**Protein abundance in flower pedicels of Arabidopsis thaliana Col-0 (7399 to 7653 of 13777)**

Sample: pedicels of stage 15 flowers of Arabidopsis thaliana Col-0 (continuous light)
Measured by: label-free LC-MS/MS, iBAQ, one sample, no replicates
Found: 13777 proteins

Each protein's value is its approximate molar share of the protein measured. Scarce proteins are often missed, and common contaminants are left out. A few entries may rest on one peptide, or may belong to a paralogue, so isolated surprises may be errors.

7399. Putative MO25-like protein At4g17270 (At4g17270)  4.8 ppm
7400. Protein MEI2-like 1 (ML1)  4.8 ppm
7401. GDSL esterase/lipase At5g55050 (At5g55050)  4.8 ppm
7402. At1g65030 (At1g65030)  4.8 ppm
7403. Probable ubiquitin-conjugating enzyme E2 23 (UBC23)  4.8 ppm
7404. AT5G37480  4.8 ppm
7405. Transmembrane protein (At3g25805)  4.8 ppm
7406. (thale cress) hypothetical protein (At1g52420)  4.8 ppm
7407. AT5G41020  4.7 ppm
7408. DDT domain-containing protein DDR4 (DDR4)  4.7 ppm
7409. CAX-interacting protein 4 (CXIP4)  4.7 ppm
7410. Alpha-amylase 1 (AMY1)  4.7 ppm
7411. General transcription factor IIH subunit 2 (GTF2H2)  4.7 ppm
7412. Protein LYK2 (LYK2)  4.7 ppm
7413. FCS-Like Zinc finger 5 (FLZ5)  4.7 ppm
7414. AT1G50950  4.7 ppm
7415. Cytochrome c-type biogenesis protein CcmE homolog, mitochondrial (CCME)  4.7 ppm
7416. Periodic tryptophan protein 2 (PWP2)  4.7 ppm
7417. Cyclin-dependent kinase B2-1 (CDKB2-1)  4.7 ppm
7418. Transmembrane protein, putative (DUF707) (At1g24570)  4.7 ppm
7419. Uridine kinase-like protein 3 (UKL3)  4.7 ppm
7420. Pre-mRNA-processing protein 40C (PRP40C)  4.7 ppm
7421. GPI-anchored protein (At2g30700)  4.7 ppm
7422. SUPPRESSOR OF ABI3-5 (SUA)  4.7 ppm
7423. SAC3 family protein A (SAC3A)  4.7 ppm
7424. Amino acid transporter AVT3A (AVT3A)  4.7 ppm
7425. Paired amphipathic helix protein Sin3-like 6 (SNL6)  4.7 ppm
7426. E3 ubiquitin-protein ligase UPL1 (UPL1)  4.7 ppm
7427. Lipase-like PAD4 (PAD4)  4.7 ppm
7428. Cytosolic sulfotransferase 15 (SOT15)  4.7 ppm
7429. Endoglucanase 2 (At1g19940)  4.7 ppm
7430. Calcium-dependent protein kinase 28 (CPK28)  4.7 ppm
7431. Thermosome subunit gamma (At5g19540)  4.7 ppm
7432. At2g21860/F7D8.18 (At2g21860)  4.7 ppm
7433. Putative cysteine-rich receptor-like protein kinase 9 (CRK9)  4.7 ppm
7434. Putative white-brown complex homolog protein 30 (WBC30)  4.7 ppm
7435. AT5G51350  4.7 ppm
7436. Mediator of RNA polymerase II transcription subunit 17 (MED17)  4.7 ppm
7437. Hexokinase-3 (HXK3)  4.7 ppm
7438. Mediator of RNA polymerase II transcription subunit 14 (MED14)  4.7 ppm
7439. Xyloglucan endotransglucosylase/hydrolase protein 20 (XTH20)  4.7 ppm
7440. Large ribosomal subunit protein eL33x (RPL35AD)  4.7 ppm
7441. Translocase of chloroplast 90, chloroplastic (TOC90)  4.7 ppm
7442. Varicose-related protein (VCR)  4.7 ppm
7443. BING4 C-terminal domain-containing protein (At3g10530)  4.7 ppm
7444. Uncharacterized protein At2g05250 (At2g05250)  4.7 ppm
7445. Auxin response factor 7 (ARF7)  4.7 ppm
7446. AT3G48050  4.7 ppm
7447. CRS2-associated factor 1, chloroplastic (At2g20020)  4.7 ppm
7448. AT4g26130/F20B18_240 (At4g26130)  4.7 ppm
7449. Probable mitochondrial adenine nucleotide transporter BTL1 (At3g20240)  4.7 ppm
7450. IQ domain-containing protein IQM3 (IQM3)  4.7 ppm
7451. At4g27438 (At4g27435)  4.7 ppm
7452. (thale cress) hypothetical protein (At4g35110)  4.7 ppm
7453. Protein DETOXIFICATION 25 (DTX25)  4.7 ppm
7454. Protein arginine N-methyltransferase 2 (At5g65860)  4.7 ppm
7455. CTLH domain-containing protein (At5g66810)  4.7 ppm
7456. C2H2-type domain-containing protein (At5g40710)  4.7 ppm
7457. TLDc domain-containing protein (At2g05590)  4.7 ppm
7458. Shaggy-related protein kinase theta (ASK8)  4.7 ppm
7459. Zinc finger CCCH domain-containing protein 42 (At3g47120)  4.7 ppm
7460. GBF-interacting protein 1-like (GIP1L)  4.7 ppm
7461. BRAP2 RING ZnF UBP domain-containing protein 2 (BRIZ2)  4.7 ppm
7462. Long chain base biosynthesis protein 2b (LCB2b)  4.6 ppm
7463. Ribosomal protein S21 family protein (At3g26360)  4.6 ppm
7464. Pectinesterase inhibitor domain-containing protein (At3g49330)  4.6 ppm
7465. Probable xyloglucan endotransglucosylase/hydrolase protein 28 (XTH28)  4.6 ppm
7466. Protein SPIRAL1-like 4 (SP1L4)  4.6 ppm
7467. Beta-1,3-galactosyltransferase 7 (B3GALT7)  4.6 ppm
7468. L-type lectin-domain containing receptor kinase IV.4 (LECRK44)  4.6 ppm
7469. (thale cress) hypothetical protein (At2g40230)  4.6 ppm
7470. N6-adenosine-methyltransferase non-catalytic subunit MTB (MTB)  4.6 ppm
7471. Ent-kaurenoic acid oxidase 2 (KAO2)  4.6 ppm
7472. Carbohydrate-binding X8 domain superfamily protein (At4g13600)  4.6 ppm
7473. Histone acetyltransferase of the MYST family 1 (HAM1)  4.6 ppm
7474. Putative chloride channel-like protein CLC-g (CLC-G)  4.6 ppm
7475. Phospholipase D beta 1 (PLDBETA1)  4.6 ppm
7476. Cellulose synthase A catalytic subunit 2 [UDP-forming] (CESA2)  4.6 ppm
7477. Magnesium/proton exchanger (MHX)  4.6 ppm
7478. Nematode resistance protein-like HSPRO2 (HSPRO2)  4.6 ppm
7479. Protein FAR-RED ELONGATED HYPOCOTYL 3 (FHY3)  4.6 ppm
7480. Protein HASTY 1 (HST1)  4.6 ppm
7481. At1g19600 (At1g19600)  4.6 ppm
7482. G-box-binding factor 3 (GBF3)  4.6 ppm
7483. Protein farnesyltransferase/geranylgeranyltransferase type-1 subunit alpha (FTA)  4.6 ppm
7484. Nucleobase-ascorbate transporter 5 (NAT5)  4.6 ppm
7485. AT3G17750  4.6 ppm
7486. Small ribosomal subunit protein eS19y (RPS19B)  4.6 ppm
7487. Leucine-rich repeat (LRR) family protein (At5g22320)  4.6 ppm
7488. (thale cress) hypothetical protein (At3g60670)  4.6 ppm
7489. Probable protein S-acyltransferase 7 (PAT07)  4.6 ppm
7490. Transcription factor bHLH81 (BHLH81)  4.6 ppm
7491. (thale cress) hypothetical protein (At4g22290)  4.6 ppm
7492. 3-ketoacyl-CoA synthase 19 (KCS19)  4.6 ppm
7493. Subtilisin-like protease SBT2.3 (SBT2.3)  4.6 ppm
7494. (thale cress) hypothetical protein (At4g16710)  4.6 ppm
7495. AT-hook motif nuclear-localized protein 23 (AHL23)  4.6 ppm
7496. (thale cress) hypothetical protein (At5g58020)  4.6 ppm
7497. Branched-chain-amino-acid aminotransferase-like protein 1 (At3g05190)  4.6 ppm
7498. Glucan endo-1,3-beta-glucosidase 14 (At2g27500)  4.6 ppm
7499. PRA1 family protein A1 (PRA1A1)  4.6 ppm
7500. non-specific serine/threonine protein kinase (At1g10380)  4.6 ppm
7501. Somatic embryogenesis receptor kinase 1 (SERK1)  4.6 ppm
7502. Myosin-2 (VIII-2)  4.6 ppm
7503. Pentatricopeptide repeat-containing protein At1g09900 (At1g09900)  4.6 ppm
7504. Serine acetyltransferase 2 (SAT2)  4.6 ppm
7505. tRNA ligase 1 (RNL)  4.6 ppm
7506. E3 ubiquitin-protein ligase RGLG3 (RGLG3)  4.6 ppm
7507. Asparagine synthetase [glutamine-hydrolyzing] 1 (ASN1)  4.6 ppm
7508. AT1G73930 protein (At1g73930)  4.6 ppm
7509. BRAP2 RING ZnF UBP domain-containing protein 1 (BRIZ1)  4.6 ppm
7510. At4g12580 (At4g12580)  4.6 ppm
7511. Uncharacterized protein (At1g33610)  4.6 ppm
7512. Pectinesterase inhibitor domain-containing protein (At2g01610)  4.6 ppm
7513. D-aminoacid aminotransferase-like PLP-dependent enzymes superfamily protein (At3g54970)  4.5 ppm
7514. Uncharacterized protein (At3g03560)  4.5 ppm
7515. AUGMIN subunit 7 (AUG7)  4.5 ppm
7516. ADP,ATP carrier protein 3, mitochondrial (AAC3)  4.5 ppm
7517. Serine/threonine-protein kinase 1 (SIK1)  4.5 ppm
7518. Glycine-rich protein (At3g29075)  4.5 ppm
7519. Outer envelope protein 64, mitochondrial (OM64)  4.5 ppm
7520. Serine/threonine-protein kinase RIPK (RIPK)  4.5 ppm
7521. O-fucosyltransferase 16 (OFUT16)  4.5 ppm
7522. Serine carboxypeptidase-like 13 (SCPL13)  4.5 ppm
7523. Cytochrome P450 71B31 (CYP71B31)  4.5 ppm
7524. Probable RNA 3'-terminal phosphate cyclase-like protein (At5g22100)  4.5 ppm
7525. Short-chain dehydrogenase reductase 3a (SDR3a)  4.5 ppm
7526. Cytochrome P450 86A7 (CYP86A7)  4.5 ppm
7527. Probable galacturonosyltransferase 3 (GAUT3)  4.5 ppm
7528. Probable calcium-binding protein CML41 (CML41)  4.5 ppm
7529. Uncharacterized protein At3g24490 (At3g24490)  4.5 ppm
7530. Auxilin-related protein 2 (At4g12770)  4.5 ppm
7531. Acetamidase/Formamidase family protein (At4g37560)  4.5 ppm
7532. Sodium-dependent phosphate transport protein 1, chloroplastic (ANTR1)  4.5 ppm
7533. GDSL esterase/lipase At5g14450 (At5g14450)  4.5 ppm
7534. Haloacid dehalogenase-like hydrolase (HAD) superfamily protein (At2g14110)  4.5 ppm
7535. Cell wall hydroxyproline-rich glycoprotein (At4g29240)  4.5 ppm
7536. ASI1-immunoprecipitated protein 3 (AIPP3)  4.5 ppm
7537. Probable disease resistance protein At1g62630 (At1g62630)  4.5 ppm
7538. AT3G62200  4.5 ppm
7539. 23.6 kDa heat shock protein, mitochondrial (HSP23.6)  4.5 ppm
7540. AT4G38500  4.5 ppm
7541. SWI/SNF complex subunit SWI3D (SWI3D)  4.5 ppm
7542. BEL1-like homeodomain protein 1 (BLH1)  4.5 ppm
7543. Protein IQ-DOMAIN 29 (IQD29)  4.5 ppm
7544. Thioredoxin O2, mitochondrial (At1g31020)  4.5 ppm
7545. NEDD8-specific protease 1 (NEDP1)  4.5 ppm
7546. Uncharacterized protein At3g06530 (At3g06530)  4.5 ppm
7547. Ras-related protein RABE1e (RABE1E)  4.5 ppm
7548. Probable LRR receptor-like serine/threonine-protein kinase At1g29720 (RFK1)  4.5 ppm
7549. Bifunctional TENA-E protein (TENA_E)  4.5 ppm
7550. DNA-directed RNA polymerases II, IV and V subunit 6A (NRPB6A)  4.5 ppm
7551. (thale cress) hypothetical protein (At5g14710)  4.5 ppm
7552. Farnesol kinase, chloroplastic (FOLK)  4.5 ppm
7553. Endoplasmic reticulum transmembrane protein (At3g07190)  4.5 ppm
7554. Protodermal factor 1 (PDF1)  4.5 ppm
7555. Phospholipase A2 family protein (At4g29070)  4.5 ppm
7556. At2g45250 (At3g25120)  4.5 ppm
7557. AT5G01430  4.5 ppm
7558. (thale cress) hypothetical protein (At1g09520)  4.5 ppm
7559. Protein OVEREXPRESSOR OF CATIONIC PEROXIDASE 3 (OCP3)  4.5 ppm
7560. Sugar transporter ERD6 (ERD6)  4.5 ppm
7561. tRNAse Z TRZ4, mitochondrial (TRZ4)  4.5 ppm
7562. Protein trichome birefringence-like 41 (TBL41)  4.5 ppm
7563. Core-2/I-branching beta-1,6-N-acetylglucosaminyltransferase family protein (At1g11940)  4.5 ppm
7564. Vacuolar fusion protein CCZ1 homolog A (CCZ1A)  4.5 ppm
7565. Uncharacterized protein At2g44970 (At2g44970)  4.5 ppm
7566. NifU-like protein 5, mitochondrial (NIFU5)  4.5 ppm
7567. Protein virilizer homolog (VIR)  4.5 ppm
7568. (thale cress) hypothetical protein (At5g55450)  4.5 ppm
7569. AT5G46870  4.4 ppm
7570. FH protein interacting protein FIP2 (FIP2)  4.4 ppm
7571. Abscisic acid receptor PYL8 (PYL8)  4.4 ppm
7572. Organic cation/carnitine transporter 3 (OCT3)  4.4 ppm
7573. Mediator of RNA polymerase II transcription subunit 22a (MED22A)  4.4 ppm
7574. KH domain-containing protein At3g08620 (At3g08620)  4.4 ppm
7575. Alpha/beta-Hydrolases superfamily protein (At5g49950)  4.4 ppm
7576. (thale cress) hypothetical protein (At5g17280)  4.4 ppm
7577. At1g61690 (At1g61690)  4.4 ppm
7578. Transmembrane protein (DUF2215) (At5g67610)  4.4 ppm
7579. NAD(P)-binding Rossmann-fold superfamily protein (At2g37540)  4.4 ppm
7580. Cytochrome P450 71B12 (CYP71B12)  4.4 ppm
7581. Putative pectate lyase 21 (At5g55720)  4.4 ppm
7582. Protein TRANSPARENT TESTA 9 (TT9)  4.4 ppm
7583. Probable LRR receptor-like serine/threonine-protein kinase At1g56140 (At1g56140)  4.4 ppm
7584. Notchless protein homolog (NLE1)  4.4 ppm
7585. Transcription initiation factor TFIID subunit 6b (TAF6B)  4.4 ppm
7586. (thale cress) hypothetical protein (At3g52220)  4.4 ppm
7587. F3M18.16 (At1g28400)  4.4 ppm
7588. Flavin-containing monooxygenase FMO GS-OX-like 4 (At1g62600)  4.4 ppm
7589. Armadillo repeat-containing protein 6 (At4g33945)  4.4 ppm
7590. BEL1-like homeodomain protein 10 (BLH10)  4.4 ppm
7591. Kinesin-like protein KIN-14I (KIN14I)  4.4 ppm
7592. AT5G11480  4.4 ppm
7593. Transducin/WD40 repeat-like superfamily protein (At3g45620)  4.4 ppm
7594. AT-rich interactive domain-containing protein 5 (ARID5)  4.4 ppm
7595. Calmodulin-binding receptor-like cytoplasmic kinase 2 (CRCK2)  4.4 ppm
7596. Uncharacterized protein AT4g38760 (At4g38760)  4.4 ppm
7597. Probable ubiquitin-conjugating enzyme E2 18 (UBC18)  4.4 ppm
7598. F-box protein At3g58530 (At3g58530)  4.4 ppm
7599. Uncharacterized protein (At1g03210)  4.4 ppm
7600. Hyperosmolality-gated Ca2+ permeable channel 1.3 (OSCA1.3)  4.4 ppm
7601. Uncharacterized protein At5g59610 (At5g59610)  4.4 ppm
7602. ARM repeat superfamily protein (At3g17340)  4.4 ppm
7603. Mitochondrial inner membrane protease subunit 2 (At3g08980)  4.4 ppm
7604. (thale cress) hypothetical protein (At5g47310)  4.4 ppm
7605. At3g26990 (At3g26990)  4.4 ppm
7606. Polyadenylate-binding protein-interacting protein 10 (CID10)  4.3 ppm
7607. tRNA dimethylallyltransferase 9 (IPT9)  4.3 ppm
7608. E3 ubiquitin-protein ligase UPL6 (UPL6)  4.3 ppm
7609. NADPH-dependent diflavin oxidoreductase 1 (ATR3)  4.3 ppm
7610. Intracellular protein transporter (At4g27620)  4.3 ppm
7611. Beclin-1-like protein (ATG6)  4.3 ppm
7612. Uncharacterized protein At5g57000 (At5g57000)  4.3 ppm
7613. Protein gamma response 1 (GR1)  4.3 ppm
7614. Protein trichome birefringence-like 18 (TBL18)  4.3 ppm
7615. Pentatricopeptide repeat-containing protein At3g59040 (At3g59040)  4.3 ppm
7616. Protein CHROMATIN REMODELING 4 (CHR4)  4.3 ppm
7617. At1g64385 (At1g64385)  4.3 ppm
7618. Cellulose synthase A catalytic subunit 7 [UDP-forming] (CESA7)  4.3 ppm
7619. Putative ALA-interacting subunit 2 (ALIS2)  4.3 ppm
7620. Uncharacterized protein AT4g13400 (At4g13400)  4.3 ppm
7621. exoribonuclease II (At5g48350)  4.3 ppm
7622. Thaumatin-like protein (At4g38670)  4.3 ppm
7623. Protein HGH1 homolog (At1g14300)  4.3 ppm
7624. Vesicle-associated protein 4-3 (PVA43)  4.3 ppm
7625. Indole-3-acetic acid-amido synthetase GH3.6 (GH3.6)  4.3 ppm
7626. Protein farnesyltransferase subunit beta (FTB)  4.3 ppm
7627. AT3g15350/K7L4_15 (At3g15350)  4.3 ppm
7628. Plastidic glucose transporter 4 (At5g16150)  4.3 ppm
7629. Autophagy-related protein 8d (ATG8D)  4.3 ppm
7630. (thale cress) hypothetical protein (At3g12210)  4.3 ppm
7631. AAA+ ATPase domain-containing protein (At5g53540)  4.3 ppm
7632. At4g08940 (At4g08940)  4.3 ppm
7633. Protein BLISTER (BLI)  4.3 ppm
7634. Polyadenylate-binding protein 1-B-binding protein (At1g31130)  4.3 ppm
7635. SNARE associated Golgi protein family (At1g44960)  4.3 ppm
7636. Cellulose synthase A catalytic subunit 5 [UDP-forming] (CESA5)  4.3 ppm
7637. Patatin-like protein 8 (PLP8)  4.3 ppm
7638. Heat-inducible transcription repressor (DUF639) (At1g48840)  4.3 ppm
7639. Serine/threonine-protein kinase D6PKL2 (D6PKL2)  4.3 ppm
7640. Probable alpha-mannosidase At5g66150 (At5g66150)  4.3 ppm
7641. (thale cress) hypothetical protein (At5g23340)  4.3 ppm
7642. Mitochondrial uncoupling protein 4 (PUMP4)  4.3 ppm
7643. Phosphatidylinositol 3-kinase VPS34 (VPS34)  4.3 ppm
7644. F28G4.18 protein (At1g17360)  4.3 ppm
7645. CLP protease regulatory subunit CLPX2, mitochondrial (CLPX2)  4.3 ppm
7646. Protein PAM71, chloroplastic (PAM71)  4.3 ppm
7647. Protein FLX-like 1 (FLXL1)  4.3 ppm
7648. Exostosin family protein (At5g16890)  4.3 ppm
7649. Mediator of RNA polymerase II transcription subunit 21 (MED21)  4.3 ppm
7650. Phosphoenolpyruvate carboxylase 3 (PPC3)  4.3 ppm
7651. Zinc finger (C3HC4-type RING finger) family protein (At3g62970)  4.3 ppm
7652. Protein LIKE COV 1 (LCV1)  4.3 ppm
7653. Mitochondrial intermediate peptidase, mitochondrial (OCT1)  4.3 ppm